## Lipids detected in pooled normal human serum by positive-mode reversed-phase LC–ion mobility–MS

A commercial pool of serum from healthy human donors was extracted with a miniaturized dichloromethane–methanol–salt biphasic method. The extract was analysed by reversed-phase liquid chromatography coupled to trapped ion mobility time-of-flight mass spectrometry with parallel accumulation–serial fragmentation. Positive ionization favours neutral and zwitterionic lipids such as triacylglycerols, cholesteryl esters, phosphatidylcholines, sphingomyelins and acylcarnitines. Annotations rest on accurate mass, retention time, collision cross-section and MS/MS matching, and are putative species-level assignments.

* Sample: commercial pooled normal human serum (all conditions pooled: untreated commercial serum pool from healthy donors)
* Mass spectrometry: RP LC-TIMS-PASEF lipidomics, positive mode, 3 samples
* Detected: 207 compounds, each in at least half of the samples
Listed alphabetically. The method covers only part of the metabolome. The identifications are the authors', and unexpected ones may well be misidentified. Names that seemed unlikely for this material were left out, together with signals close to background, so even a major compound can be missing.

* CAR 16:1
* CAR 18:1
* CAR 18:2
* CE 16:0
* CE 16:1
* CE 18:1
* CE 18:2
* CE 18:3
* CE 20:3
* CE 20:4
* CE 20:5
* CE 22:5
* CE 22:6
* Cer 18:0;O2/22:0
* Cer 18:0;O2/24:0
* Cer 18:0;O2/24:1
* Cer 18:1;O2/22:0
* Cer 18:1;O2/24:0
* Cer 18:1;O2/24:1
* Cer 34:1;O2
* DG 16:0_16:1
* DG 16:0_18:0
* DG 16:0_18:1
* DG 16:0_18:2
* DG 16:1_18:1
* DG 18:0_18:1
* DG 18:0_20:4
* DG 18:1_18:1
* DG 18:1_18:2
* DG 18:2_18:2
* DG 34:2
* DG 36:3
* DG 38:3
* DG 38:4
* Hex2Cer 18:1;O2/16:0
* Hex2Cer 42:1;O2
* Hex2Cer 42:2;O2
* HexCer 18:1;O2/16:0
* HexCer 18:1;O2/22:0
* HexCer 18:1;O2/24:0
* HexCer 38:1;O2
* HexCer 40:0;O2
* HexCer 40:1;O2
* HexCer 42:1;O2
* HexCer 42:2;O2
* LPC 15:0
* LPC 16:0
* LPC 16:1
* LPC 17:0
* LPC 18:0
* LPC 18:1
* LPC 18:2
* LPC 20:0
* LPC 20:1
* LPC 20:2
* LPC 20:3
* LPC 20:4
* LPC 20:5
* LPC 22:5
* LPC 22:6
* LPC O-16:0
* LPC O-16:1
* LPC O-18:0
* LPC O-18:1
* LPE 18:0
* LPE 18:2
* LPE 22:4
* LPE 22:6
* PC 16:0_16:0
* PC 16:0_18:1
* PC 16:0_20:4
* PC 16:0_22:6
* PC 17:0_18:2
* PC 18:0_18:1
* PC 18:0_20:4
* PC 18:0_22:6
* PC 18:2_18:2
* PC 30:1
* PC 32:0
* PC 32:1
* PC 32:2
* PC 34:0
* PC 34:1
* PC 34:2
* PC 34:3
* PC 34:4
* PC 35:0
* PC 36:0
* PC 36:2
* PC 36:5
* PC 36:6
* PC 37:1
* PC 37:2
* PC 38:2
* PC 38:3
* PC 38:4
* PC 38:5
* PC 38:6
* PC 38:7
* PC 40:5
* PC 40:6
* PC 40:7
* PC O-32:0
* PC O-32:1
* PC O-34:3
* PC O-36:0
* PC O-36:1
* PC O-36:3
* PC O-36:5
* PC O-38:3
* PC O-38:4
* PC O-38:5
* PC O-38:6
* PC O-40:4
* PC O-40:6
* PE 16:0_16:0
* PE 16:0_18:2
* PE 18:0_18:1
* PE 18:0_20:3
* PE 18:0_20:4
* PE 36:2
* PE 36:3
* PE 36:4
* PE 38:4
* PE 38:5
* PE 38:6
* PE 40:5
* PE 40:6
* PE O-16:1_18:1
* PE O-16:1_18:2
* PE O-16:1_20:3
* PE O-16:1_20:4
* PE O-16:1_22:4
* PE O-16:1_22:6
* PE O-18:1_18:1
* PE O-18:1_18:2
* PE O-18:1_20:3
* PE O-18:1_20:4
* PE O-18:1_22:4
* PE O-18:1_22:5
* PE O-18:1_22:6
* PE O-36:1
* PE O-36:2
* PE O-36:4
* PE O-38:4
* PE O-38:6
* PE O-40:5
* PE O-40:6
* PI 34:1
* PI 36:1
* PI 36:2
* PI 36:3
* PI 36:4
* PI 38:3
* PI 38:4
* PI 38:5
* PI 38:6
* SM 18:1;O2/14:0
* SM 18:1;O2/16:0
* SM 18:1;O2/24:1
* SM 18:2;O2/16:0
* SM 32:0;O2
* SM 36:1;O2
* SM 36:2;O2
* SM 38:1;O2
* SM 38:2;O2
* SM 40:1;O2
* SM 40:2;O2
* SM 41:0;O2
* SM 42:1;O2
* SM 42:3;O2
* ST 27:1;O
* TG 12:0_16:0_18:1
* TG 14:0_16:0_18:1
* TG 15:0_16:0_18:1
* TG 16:0_16:0_18:1
* TG 16:0_16:1_18:1
* TG 16:0_16:1_18:2
* TG 16:0_17:0_18:1
* TG 16:0_18:0_18:1
* TG 16:0_18:1_18:1
* TG 16:0_18:1_18:2
* TG 16:0_18:1_20:4
* TG 16:0_18:1_22:5
* TG 16:0_18:1_22:6
* TG 16:0_18:2_18:2
* TG 16:0_18:2_18:3
* TG 16:0_18:2_20:4
* TG 16:0_18:2_20:5
* TG 16:0_18:2_22:6
* TG 18:0_18:0_18:1
* TG 18:0_18:1_18:1
* TG 18:0_18:1_18:2
* TG 18:0_18:1_22:6
* TG 18:1_18:1_18:2
* TG 18:1_18:1_22:6
* TG 18:1_18:2_18:2
* TG 18:1_18:2_22:6
* TG 18:2_18:2_18:3
* TG 49:1
* TG 49:2
* TG 51:3
* TG 51:4
* TG 53:3
* TG 53:4
* TG 54:4
* TG 56:5

The list holds the lipid classes carried by plasma lipoproteins: cholesteryl esters rich in 18:2 and 20:4, many triacylglycerols built mostly from 16:0, 18:1 and 18:2 chains, phosphatidylcholines and sphingomyelins. Ether lipids are well represented, including a series of PE O-16:1 and O-18:1 species that are likely plasmalogens. Hexosyl- and dihexosylceramides and a few long-chain acylcarnitines are also detected. The sample is one commercial pool, and the three replicates are repeat analyses of that pool, so it reflects an average donor profile and not variation between people.